CAR 22:5

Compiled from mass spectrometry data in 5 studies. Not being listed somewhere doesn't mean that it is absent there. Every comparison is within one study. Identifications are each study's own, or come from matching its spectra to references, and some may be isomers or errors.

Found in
  blood plasma (Homo sapiens) | 3 studies
  skeletal muscle (Mus musculus) | 1 study
  eye (Mus musculus) | 1 study